== Metabolites in washed cells of the pendimethalin-degrading bacterial strain LAM36 grown in LB ==

Strain LAM36 is a bacterium from a study of potato rhizosphere microbes and can degrade pendimethalin, a dinitroaniline herbicide. In this sample it was cultured in LB medium without the herbicide for 48 hours at 37 °C in the dark. The cells were washed several times in buffer, broken open by freeze-thaw and sonication, and the intracellular extract was analysed by untargeted reverse-phase LC-MS in both ionization modes.

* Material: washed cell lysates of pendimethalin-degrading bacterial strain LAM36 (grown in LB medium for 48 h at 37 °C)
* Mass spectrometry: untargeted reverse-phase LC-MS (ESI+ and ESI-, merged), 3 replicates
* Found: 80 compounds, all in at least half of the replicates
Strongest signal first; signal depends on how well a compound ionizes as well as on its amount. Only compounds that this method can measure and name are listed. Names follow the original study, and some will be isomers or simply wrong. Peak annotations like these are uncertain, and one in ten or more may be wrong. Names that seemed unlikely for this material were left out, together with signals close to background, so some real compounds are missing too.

Succinic acid; Malic acid; Xanthine; Isoleucine; Nicotinic acid; Lactic acid; Nicotinamide; Tryptophan; Phenylalanine; Methionine; Hypoxanthine; Glyceric acid; Tyrosine; Adenosine; Citric acid; Leu-Pro; Inosine; Agmatine.
Deoxyadenosine; Guanosine; Phenylpyruvic acid; Cadaverine; Proline; Phenylacetic acid; Pro-Leu; Pantetheine; Indolelactic acid; Ile-Asp; FMN; Thymine; Glutamic acid; Phe-Pro; Guanine; 2-Oxoglutaric acid; Phenyllactic acid; Ile-Pro.
Pantetheine 4'-phosphate; 2-Oxo-4-methylthiobutanoic acid; Cyclo(Leu-Pro); Thymidine; Spermidine; Xanthosine; Valine; Ala-Ala; 4-Hydroxyphenylpyruvic acid; Pipecolic acid; 2-Acetolactic acid; Palmitic acid; Anthranilic acid; beta-Alanine; 2-Methylbutyric acid; Pyroglutamic acid; 3-Hydroxymyristic acid; Phe-Asp.
5'-Deoxyadenosine; Sedoheptulose 7-phosphate; Homoserine; Glu-Val; Pyridoxal 5'-phosphate; Thiamine monophosphate; Pyridoxamine; 3-Hydroxydecanoic acid; Thiamine; Ribulose 5-phosphate; Ala-Glu; 8-Amino-7-oxononanoic acid; Threonine; Lauric acid; 2-Isopropylmalic acid; Gly-Gly; Isovaleric acid; 2-Oxoadipic acid.
3-Hydroxyoctanoic acid; Butyric acid; 2-Hydroxybutyric acid: detected in 2 of 3; 2'-Deoxyinosine; Myristic acid; Pantothenic acid; Mannose 6-phosphate; Gly-Pro: detected in 2 of 3.

Succinic acid dominates the signal, and the TCA-cycle acids malic and citric acid, together with lactic acid, rank high. Xanthine, nicotinic acid and nicotinamide are also among the strongest signals, ahead of most amino acids. Signal strength in untargeted LC-MS depends on ionization efficiency, so ranks between compounds are only approximate.